Title: N-Lactoyltyrosine

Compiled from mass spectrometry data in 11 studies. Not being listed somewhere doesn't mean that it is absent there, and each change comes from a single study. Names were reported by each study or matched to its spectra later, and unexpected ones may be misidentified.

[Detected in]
liver (Mus musculus); 2 studies
blood plasma (Homo sapiens); 1 study
corneal epithelial cells (Homo sapiens); 1 study
corneal epithelial cells (Homo sapiens with Panax notoginseng); 1 study
breast milk (Homo sapiens); 1 study
gastrocnemius muscle (Mus musculus); 1 study
cecal content (Mus musculus); 1 study
blood plasma (Mus musculus); 1 study
brain (Mus musculus); 1 study
cervix (Sus scrofa); 1 study

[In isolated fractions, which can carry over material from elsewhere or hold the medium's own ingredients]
gastric cancer organoids, culture medium (Homo sapiens); 1 study
MSIE cells, culture medium (Mus musculus); 1 study

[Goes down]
2 mM butyrate (2 days) vs untreated, in culture medium (<3 kDa fraction) of immortalized mouse small intestinal epithelial (MSIE) cells: 1.6-fold (n=4)